**N2,N2-Dimethylguanosine**

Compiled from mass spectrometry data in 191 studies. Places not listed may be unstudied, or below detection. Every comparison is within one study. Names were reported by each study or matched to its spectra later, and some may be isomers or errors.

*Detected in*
- blood serum (Homo sapiens); 24 studies
- blood plasma (Homo sapiens); 24 studies
- blood serum (Mus musculus); 16 studies
- urine (Homo sapiens); 11 studies
- feces (Homo sapiens); 5 studies
- blood plasma (Mus musculus); 4 studies
- blood plasma (Bos taurus); 3 studies
- breast milk (Homo sapiens); 3 studies
- feces (Mus musculus); 3 studies
- liver (Mus musculus); 3 studies
- blood serum (Rattus norvegicus); 3 studies
- cecal contents (Gallus gallus); 2 studies
- blood serum (Gallus gallus); 2 studies
- HEK293 cells (Homo sapiens); 2 studies
- AGS cells (Homo sapiens); 2 studies
- heart (Mus musculus); 2 studies
- brain (Mus musculus); 2 studies
- blood serum (Ovis aries); 2 studies
- liver (Rattus norvegicus); 2 studies
- blood serum (Sus scrofa); 2 studies
- skin (Ahaetulla prasina); 1 study
- seed (Amaranthus caudatus); 1 study
- seed (Amaranthus hypochondriacus); 1 study
- skin (Anas platyrhynchos); 1 study
- hindgut (Apis mellifera); 1 study
- milk (Bos grunniens); 1 study
- jejunum (Bos grunniens); 1 study
- jejunum (Bos grunniens with Escherichia coli); 1 study
- jejunum (Bos grunniens with Escherichia coli with Pediococcus pentosaceus); 1 study
- rumen fluid (Bos taurus); 1 study
- blood serum (Bos taurus); 1 study
- milk (Camelus bactrianus); 1 study
- ovary (Canis lupus familiaris); 1 study
- rumen fluid (Capra hircus); 1 study
- milk (Capra hircus); 1 study
- blood serum (Capra hircus); 1 study
- ovary (Capra hircus); 1 study
- antler tip mesenchyme (Cervus nippon); 1 study
- intestinal contents (Cyprinus carpio); 1 study
- hindgut (Cyprinus carpio); 1 study
- hindgut (Cyprinus carpio with Aeromonas hydrophila); 1 study
- lung (Gallus gallus); 1 study
- lung (Gallus gallus with Avian orthoavulavirus 1); 1 study
- blood plasma (Gallus gallus); 1 study
- blood plasma (Gallus gallus with Mycoplasma synoviae); 1 study
- subcutaneous adipose tissue (Gallus gallus domesticus); 1 study
- colorectal tumor (Homo sapiens); 1 study
- bronchoalveolar lavage fluid (Homo sapiens with Mycoplasma pneumoniae); 1 study
- bronchoalveolar lavage fluid (Homo sapiens); 1 study
- colostrum (Homo sapiens); 1 study
- HK-2 cells (Homo sapiens); 1 study
- left atrial appendage (Homo sapiens); 1 study
- cerebrospinal fluid (Homo sapiens); 1 study
- platelets (Homo sapiens); 1 study
- kidney (Homo sapiens); 1 study
- AGS cells (Homo sapiens with Helicobacter pylori); 1 study
- AGS cells (Homo sapiens with Helicobacter pylori with Latilactobacillus sakei); 1 study
- colon (Homo sapiens); 1 study
- A2780/DDP cells (Homo sapiens); 1 study
- bronchial epithelial lining fluid (Homo sapiens); 1 study
- sputum (Homo sapiens); 1 study
- Ramos cells (Homo sapiens); 1 study
- PC-3M cells (Homo sapiens); 1 study
- skin (Homo sapiens); 1 study
- patient-derived xenograft tumor (Homo sapiens with Mus musculus); 1 study
- breast tumor (Homo sapiens); 1 study
- meconium (Homo sapiens); 1 study
- blood plasma (Homo sapiens with Trypanosoma brucei); 1 study
- saliva (Homo sapiens); 1 study
- semen (Homo sapiens); 1 study
- MCF-7 cells (Homo sapiens); 1 study
- MDA-MB-231 cells (Homo sapiens); 1 study
- milk (Homo sapiens); 1 study
- glioblastoma xenograft (Homo sapiens with Mus musculus); 1 study
- colorectum (Homo sapiens); 1 study
- pancreas (Homo sapiens); 1 study
- Panc 10.05 cells (Homo sapiens); 1 study
- synovial fluid (Homo sapiens); 1 study
- ISE6 cells (Ixodes scapularis); 1 study
- ISE6 cells (Ixodes scapularis with Anaplasma phagocytophilum); 1 study
- ISE6 cells (Ixodes scapularis with Borrelia burgdorferi); 1 study
- ISE6 cells (Ixodes scapularis with Rickettsia buchneri); 1 study
- cultured cells (Komagataella phaffii); 1 study
- seed (Medicago truncatula); 1 study
- lung (Mus musculus); 1 study
- cecal contents (Mus musculus); 1 study
- oral squamous cell carcinoma (Mus musculus); 1 study
- heart left ventricle (Mus musculus); 1 study
- hepatocellular carcinoma (Mus musculus); 1 study
- jejunum (Mus musculus); 1 study
- 4T1 tumor (Mus musculus); 1 study
- intestinal contents (Mus musculus); 1 study
- MSIE cells (Mus musculus); 1 study
- skeletal muscle (Mus musculus); 1 study
- embryonic stem cells (Mus musculus); 1 study
- placenta (Mus musculus); 1 study
- fetal serum (Mus musculus); 1 study
- cerebral cortex (Mus musculus); 1 study
- embryonic fibroblasts (Mus musculus); 1 study
- peritoneal macrophages (Mus musculus); 1 study
- striatum (Mus musculus); 1 study
- bone marrow stromal cells (Mus musculus); 1 study
- bone marrow monocytes (Mus musculus); 1 study
- blood plasma (Oryctolagus cuniculus); 1 study
- longissimus dorsi muscle (Oryctolagus cuniculus); 1 study
- abdominal aorta (Oryctolagus cuniculus); 1 study
- blood plasma (Ovis aries); 1 study
- milk (Ovis aries); 1 study
- blood plasma (Rattus norvegicus); 1 study
- colon (Rattus norvegicus); 1 study
- kidney (Rattus norvegicus); 1 study
- intestinal contents (Siniperca chuatsi); 1 study
- cervix (Sus scrofa); 1 study
- endometrium (Sus scrofa); 1 study
- jejunum (Sus scrofa); 1 study
- heart (Sus scrofa); 1 study
- milk (Sus scrofa); 1 study
- mycelium (Verticillium dahliae); 1 study
- leaf (Vitis vinifera); 1 study
- fermented vegetable (microbial community with Brassica napus with Allium chrysanthum); 1 study

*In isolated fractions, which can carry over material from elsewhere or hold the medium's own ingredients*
- root apoplastic fluid, culture medium (Brassica rapa with Pseudomonas sp.); 1 study
- PANC-1 cells, culture medium (Homo sapiens); 1 study
- urine, extracellular vesicles (Homo sapiens); 1 study
- gastric cancer organoids, culture medium (Homo sapiens); 1 study
- HepG2 cells, culture medium (Homo sapiens); 1 study
- HCE-T cells, culture medium (Homo sapiens); 1 study
- proximal colon, mucus (Mus musculus); 1 study
- mid colon, mucus (Mus musculus); 1 study
- distal colon, mucus (Mus musculus); 1 study
- MSIE cells, culture medium (Mus musculus); 1 study

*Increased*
- acute GvHD onset vs no GvHD, both after allogeneic stem cell transplant [EDTA blood plasma of adults]: 1.5-fold (n=12)
- transplant recipients without GvHD (day 90) vs healthy sibling donors [EDTA blood plasma of adults]: 1.6-fold (n=31)
- transplant recipients at acute GvHD onset vs healthy sibling donors [EDTA blood plasma of adults]: 2.4-fold (n=12)
- transplant recipients at acute GVHD onset vs healthy sibling donors [human EDTA blood plasma from adults in HLA-identical sibling stem cell transplant pairs]: 1.5-fold (n=26)
- diabetic kidney disease vs controls [fasting blood serum from adults]: 4.1-fold (n=8)
- carbapenem-susceptible K. pneumoniae sepsis vs culture-negative sepsis [serum of adult sepsis patients]: 1.7-fold (n=15)
- chronic kidney disease vs healthy [human serum]: 5.9-fold (n=9)
- antibiotic treatment vs untreated [feces of female C57BL/6J mice]: quantified only in antibiotics (n=8)
- 72 h vs 0 h of medium conditioning by cells [culture medium of human HepG2 cells]: 6.5-fold (n=3, technical repeats)
- podophyllotoxin (20 mg/kg/day) vs control [kidney of Sprague-Dawley rats]: 2-fold (n=7)
- esca chlorotic leaves vs healthy vines [leaves of field-grown Vitis vinifera 'Malvasia Fina' vines]: 1.5-fold (n=6)
- 4-day antibiotics vs untreated, mid colon [mucus layer scraped from the mid colon of mice]: 3.7-fold (n=8)
- embryonic day 27 vs embryonic day 21 [skin of female Yulin black duck embryos]: 2.8-fold (n=6)

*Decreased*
- cisplatin (10 µM, 24 h) vs control [cisplatin-resistant human A2780/DDP ovarian cancer cells]: 4.6-fold (n=3)
- second vs first sampling time point (about 3 weeks later) [flash-frozen stool of human infants admitted to neonatal intensive care]: 10-fold (n=16)
- ccRCC tumour vs adjacent normal kidney [surgically resected human kidney tissue from clear cell renal cell carcinoma patients]: 5.6-fold (n=11)
- esca scorched vs chlorotic leaves [leaves of field-grown Vitis vinifera 'Malvasia Fina' vines]: 1.9-fold (n=6)
- postnatal day 56 vs postnatal day 21, vehicle-treated [liver of C57BL/6 mice]: 2.2-fold (n=6)
- acute wound edge day 1 vs unwounded skin [skin biopsies from the lower leg of older human adults]: 1.5-fold (n=13)